**FA 15:1**

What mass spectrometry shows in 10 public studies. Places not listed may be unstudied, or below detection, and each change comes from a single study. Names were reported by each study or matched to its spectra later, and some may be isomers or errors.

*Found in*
• feces (Homo sapiens) — 2 studies
• liver (Mus musculus) — 2 studies
• saliva (Homo sapiens) — 1 study
• feces (Mus musculus) — 1 study
• hepatocellular carcinoma (Mus musculus) — 1 study
• tear fluid (Mus musculus) — 1 study
• blood plasma (Mus musculus) — 1 study
• blood serum (Mus musculus) — 1 study

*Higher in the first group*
• intermittent fasting vs control — liver tissue of mice with MAFLD-associated hepatocellular carcinoma — 1.8× (n=5)